Metabolites in Nongken 58 rice grains at 28 versus 14 days after flowering

Whole grains of the japonica rice cultivar Nongken 58 were collected from field-grown plants, freeze-dried, extracted with 80% methanol and profiled by reverse-phase liquid chromatography–mass spectrometry in positive ion mode. Between 14 and 28 days after flowering the grain finishes filling and begins to desiccate.

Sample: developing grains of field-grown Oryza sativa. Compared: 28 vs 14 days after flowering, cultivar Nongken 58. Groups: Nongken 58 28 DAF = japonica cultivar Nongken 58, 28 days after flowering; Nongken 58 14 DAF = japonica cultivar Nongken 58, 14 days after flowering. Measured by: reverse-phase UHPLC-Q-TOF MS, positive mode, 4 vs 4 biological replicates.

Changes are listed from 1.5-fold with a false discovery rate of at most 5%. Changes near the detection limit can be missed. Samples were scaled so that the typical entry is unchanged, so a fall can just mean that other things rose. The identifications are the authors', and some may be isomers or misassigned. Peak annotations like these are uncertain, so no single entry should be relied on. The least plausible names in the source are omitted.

Of 53 compounds tested, 4 were higher and 21 lower in “Nongken 58 28 DAF” than in “Nongken 58 14 DAF”.

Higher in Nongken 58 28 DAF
name,fold,q
LPC 14:0,2.7x,2e-09
Tricin O-hexosyl-O-hexoside,2.3x,1e-07
Serotonin,1.9x,0.0005
Asparagine,1.6x,2e-05

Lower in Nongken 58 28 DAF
compound,fold,q
Argininosuccinic acid,35x,2e-09
Pipecolic acid,25x,2e-09
Glu-Leu,16x,1e-05
2-Aminoadipic acid,14x,2e-09
Pheophorbide A,11x,4e-10
Isoleucine,10x,2e-09
Leucine,9.4x,2e-09
Lysine,6.7x,1e-08
GABA,6x,3e-09
Methionine,5.6x,2e-09
Proline,5.1x,1e-08
Cucurbic acid,4.5x,3e-06
Serine,4x,2e-06
5'-Methylthioadenosine,3.4x,1e-08
Guanosine,3.3x,1e-08
MG 18:2,2.9x,7e-07
Cystine,2.6x,1e-05
Adenosine,2.6x,1e-07
Valine,1.8x,0.0004
Nicotinic acid,1.7x,1e-05
Riboflavin,1.7x,0.0003

Most changes are steep falls in free amino acids and related compounds, led by argininosuccinate, pipecolic acid, the dipeptide Glu-Leu and 2-aminoadipic acid. A few compounds, including LPC 14:0, a tricin dihexoside and serotonin, rise. Values are per unit of dry grain, so accumulating starch and protein contribute to the general decline.